**Metabolites and lipids of sham-operated adult male mouse heart (negative ion mode)**

Whole hearts were taken from adult male mice that had a sham thoracotomy, in which the chest and pericardium were opened but the coronary artery was not tied. These hearts serve as controls in a study of myocardial infarction produced by ligating the left anterior descending coronary artery. Tissue extracts were profiled by reverse-phase LC-MS/MS in negative ion mode, which favours acidic metabolites, nucleotides, free fatty acids and anionic phospholipids.

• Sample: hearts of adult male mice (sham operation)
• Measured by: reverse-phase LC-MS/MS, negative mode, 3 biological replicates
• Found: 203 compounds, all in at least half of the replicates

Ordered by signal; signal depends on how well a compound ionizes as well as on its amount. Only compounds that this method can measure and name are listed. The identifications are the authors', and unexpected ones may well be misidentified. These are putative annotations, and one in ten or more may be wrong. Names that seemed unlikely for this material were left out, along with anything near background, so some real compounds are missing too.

• Inosine
• Ribulose 5-phosphate
• Glucose 6-phosphate
• Xanthine
• LPE 22:6
• FA 18:2
• Hypoxanthine
• FA 18:1
• Glutamic acid
• IMP
• PE O-18:1_22:6
• PE O-16:1_20:4
• PC 16:0_18:1
• PE O-16:1_22:6
• Guanosine
• Citric acid
• PC 18:0_22:6
• Malic acid
• AMP
• Pyrophosphate
• PE 16:0_22:6
• Stearic acid
• Pantothenic acid
• Val-Thr
• GMP
• FA 20:4
• PE 18:1_22:6
• PG 16:0_18:2
• FA 22:6
• FA 22:4
• FA 22:5
• PC 18:2_18:2
• PE 18:2_18:2
• PE 16:0_18:2
• PS 18:0_22:6
• PE 18:1_18:2
• FA 20:1
• PG 16:0_18:1
• Xanthosine
• PC 18:2_22:6
• PC 16:0_20:4
• Glutathione
• PG 18:0_18:2
• PE 16:0_20:4
• Palmitic acid
• PI 18:0_20:4
• PE 18:0_22:5
• Glutamine
• PC 18:1_18:2
• Lactic acid
• PI 18:0_18:2
• PG 18:0_18:1
• PC 18:1_18:1
• Phosphoenolpyruvic acid
• PC 18:2_20:4
• PE 16:0_18:1
• N-Acetylneuraminic acid
• LPE 16:1
• 3-Hydroxybutyric acid
• FA 20:3
• PG 18:1_18:2
• PG 18:2_18:2
• FA 20:2
• Uridine
• PE 18:1_18:1
• Pantetheine
• PC 18:0_22:5
• Proline
• Fumaric acid
• Cysteine-glutathione disulfide
• CMP-N-acetylneuraminic acid
• p-Cresol sulfate
• Phosphoethanolamine
• Val-Ala
• Citrulline
• PE O-18:0_22:6
• Uric acid
• LPE 22:4
• Capric acid
• PA 18:0_22:5
• PI 18:1_20:4
• PE O-16:0_20:4
• UDP-glucose
• PE O-18:1_22:5
• 13-HODE
• PA 18:0_22:4
• 2-Hydroxyglutaric acid
• PC 18:1_20:4
• ADP
• Allantoin
• Tryptophan
• LPI 18:0
• PI 18:1_18:2
• ADP-ribose
• PI 18:0_20:3
• PE O-18:0_20:4
• Pro-Asp
• LPG 18:1
• 2-Hydroxybutyric acid
• PS 18:0_22:5
• PA 16:0_22:5
• Myristic acid
• PE O-18:0_22:5
• PE 18:1_20:4
• FA 16:1
• PE O-18:0_18:2
• PI 16:0_18:2
• PE 16:0_22:5
• Adenine
• FA 18:3
• LPG 16:0
• PI 16:0_20:4
• PA 18:1_22:6
• PG 16:0_18:0
• PG 16:0_16:0
• PG 18:0_20:4
• Pentadecanoic acid
• Hexanoylglycine
• Fructose 1,6-bisphosphate
• Val-Asp
• Heptadecanoic acid
• Cholic acid
• PS 18:0_20:4
• PS 18:0_20:3
• Threonine
• Asparagine
• Isovalerylglycine
• Pseudouridine
• Phe-Ile
• PI 18:2_18:2
• LPA 16:0
• Mannose
• Xanthosine 5'-monophosphate
• Hippuric acid
• LPA 18:1
• N-Acetylglucosamine
• PG 18:0_18:0
• LPG 18:0
• Lauric acid
• dCMP
• Indoxyl sulfate
• 3-Hydroxyisovaleric acid
• LPI 20:4
• PI 18:0_22:4
• LPS 22:6
• Phosphoserine
• FA 20:5
• PS 18:0_22:4
• 3-Ureidopropionic acid
• PA 18:1_18:1
• PS 18:1_22:6
• N-Acetylglutamic acid
• Val-Val
• LPG 18:2
• PI 16:0_18:1
• Pyridoxal 5'-phosphate
• PG 18:2_22:6
• PI 18:0_22:6
• PE O-18:0_22:4
• PS 18:1_20:4
• PI 18:2_20:4
• PG 18:1_20:4
• PI 18:0_22:5
• Val-Asn
• LPI 18:2
• PI 18:1_22:6
• 1,5-Anhydroglucitol
• PA 18:2_18:2
• 12-HETE
• Ser-Ala
• PI 16:0_16:0
• PA 18:1_18:2
• UDP-glucuronic acid
• PI 18:1_20:3
• 12,13-DiHOME
• PI 16:0_22:6
• Deoxyuridine
• PG 18:1_22:6
• Thymidine
• Tauroursodeoxycholic acid
• LPI 16:0
• PG 16:0_16:1
• LPI 18:1
• LPG 20:4
• LPA 22:6
• Val-His
• Glucuronic acid
• Kynurenine
• GDP
• dTMP
• PG 16:0_22:6
• Ala-Ala
• Phe-His
• Tyr-Val
• Phenylacetylglycine
• 9,10-DiHOME
• Val-Gln
• gamma-Glu-Cys
• LPA 18:0
• 5-HETE
• 15-HETE
• LPS 18:1
• Cystine

Purine breakdown products (inosine, xanthine, hypoxanthine, IMP) rank near the top alongside sugar phosphates, which may partly reflect ATP breakdown between excision and freezing. Among the lipids, ether-linked PE species carrying 22:6 or 20:4 chains and PC 16:0_18:1 are prominent, and polyunsaturated free fatty acids such as 18:2, 20:4 and 22:6 are also detected.